Title: Small metabolites and peptides in western cottonmouth (Agkistrodon piscivorus leucostoma) venom

Lyophilized venom of the western cottonmouth, a North American pitviper, was dissolved in water. Its proteins were removed by passing it through a 10 kDa filter, and the small molecules and short peptides in the flow-through were profiled by hydrophilic-interaction LC-MS. Pitviper venoms are dominated by proteins such as metalloproteases and phospholipases, and the small organic fraction is much less studied.

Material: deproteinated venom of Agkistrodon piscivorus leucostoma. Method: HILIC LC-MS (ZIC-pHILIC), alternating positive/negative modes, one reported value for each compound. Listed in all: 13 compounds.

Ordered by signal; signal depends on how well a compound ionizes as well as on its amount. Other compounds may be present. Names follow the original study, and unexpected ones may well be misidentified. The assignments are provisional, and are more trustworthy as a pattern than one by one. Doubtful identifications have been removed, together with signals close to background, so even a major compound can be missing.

Citric acid; 2-Oxoarginine; N-Acetylneuraminic acid; pGlu-Glu; Cytidine; Pyroglutamylglutamine; Imidazoleacetic acid; Proline; CAR 2:0; Pro-Pro; Pyroglutamic acid; Choline.
Creatine.

Citric acid leads the list by a wide margin. Citrate is thought to keep venom enzymes inactive in the gland by chelating the divalent cations that metalloproteases and phospholipases need. Pyroglutamyl dipeptides, the arginine derivative 2-oxoarginine and N-acetylneuraminic acid, a common terminal sugar of venom glycoproteins, also rank high.